Title: Metabolite differences between stems and roots of Oldenlandia diffusa (negative-ion mode)

Oldenlandia diffusa (Hedyotis diffusa) is a Rubiaceae herb used in traditional Chinese medicine. Plants grown together in one nursery were dissected at flowering, cutting the roots at the stem-root junction; each sample pooled tissue from six plants. Metabolites were quantified by widely targeted UPLC-MS/MS in multiple reaction monitoring mode.

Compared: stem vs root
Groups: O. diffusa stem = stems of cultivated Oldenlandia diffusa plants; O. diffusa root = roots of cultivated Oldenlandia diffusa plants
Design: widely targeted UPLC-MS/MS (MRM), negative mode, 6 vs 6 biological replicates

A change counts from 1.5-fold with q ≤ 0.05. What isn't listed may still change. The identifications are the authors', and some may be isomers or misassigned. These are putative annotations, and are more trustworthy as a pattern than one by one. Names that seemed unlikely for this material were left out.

Of 41 compounds compared, 21 were higher and 12 lower in “O. diffusa stem” than in “O. diffusa root”.

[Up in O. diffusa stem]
5-p-Coumaroylquinic acid | 63×, 6/6 agree
Coumaroylquinic acid | 53×, 6/6 agree
Geniposidic acid | 25×, 6/6 agree
Vanillic acid | 18×, 6/6 agree
Isochlorogenic acid B | 8.8×, 6/6 agree
Hedyotisol B (tentative) | 7.4×, 6/6 agree
Hedyotisol A (tentative) | 6.5×, 6/6 agree
1-O-Vanilloylglucose | 4.1×, 6/6 agree
Kaempferol 3-sophoroside | 4×, 6/6 agree
Loganic acid | 3.6×, 6/6 agree
2-Hydroxy-3-hydroxymethylanthraquinone | 2.9×, 6/6 agree
Deacetylasperulosidic acid | 2.6×, 6/6 agree
Sinapic acid | 2.5×, 6/6 agree
Ursolic acid (tentative) | 2.3×, 6/6 agree
2-Hydroxy-3-methylanthraquinone | 2.2×, 6/6 agree
Monotropein | 1.8×, 6/6 agree
1-(4-Hydroxybenzoyl)glucose | 1.7×, 6/6 agree
1-O-p-Coumaroyl-beta-D-glucose | 1.5×, 6/6 agree
4-Hydroxybenzoic acid | 1.5×, 6/6 agree

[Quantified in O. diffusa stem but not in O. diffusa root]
Cryptochlorogenic acid | 6/6 replicates
Isoquercitrin | 6/6 replicates

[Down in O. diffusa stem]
Phosphoethanolamine | 9.3×, 6/6 agree
Rutin | 7.8×, 6/6 agree
Syringic acid | 3.2×, 6/6 agree
Asperulosidic acid | 3.1×, 6/6 agree
Quinolinic acid | 2.6×, 6/6 agree
Asperulosidic acid methyl ester | 2.6×, 6/6 agree
Deacetylasperuloside | 2.3×, 6/6 agree
10-O-Caffeoylgeniposidic acid | 2.3×, 6/6 agree
Alizarin (tentative) | 2.1×, 6/6 agree
Lucidin | 1.7×, 6/6 agree
4-Hydroxybenzaldehyde | 1.5×, 6/6 agree

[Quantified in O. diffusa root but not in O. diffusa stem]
Protocatechuic acid (tentative) | 6/6 replicates

Stems are much higher in coumaroylquinic acids, geniposidic acid, vanillic acid and the lignans hedyotisol A and B (tentative). Roots carry more phosphoethanolamine, rutin, asperulosidic acid and some anthraquinones such as alizarin and lucidin, whereas 2-hydroxy-3-hydroxymethylanthraquinone and 2-hydroxy-3-methylanthraquinone are higher in stems. The stem-side pattern is shared by leaves and flowers of O. diffusa and by leaves and stems of O. corymbosa, so it largely reflects aerial versus underground tissue.